## Dihydrophaseic acid glucoside

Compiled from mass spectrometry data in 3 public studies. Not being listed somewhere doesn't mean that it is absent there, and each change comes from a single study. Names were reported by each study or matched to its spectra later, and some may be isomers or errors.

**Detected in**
root (Cucurbita pepo)	1 study
leaf (Ginkgo biloba)	1 study
root (Nicotiana tabacum)	1 study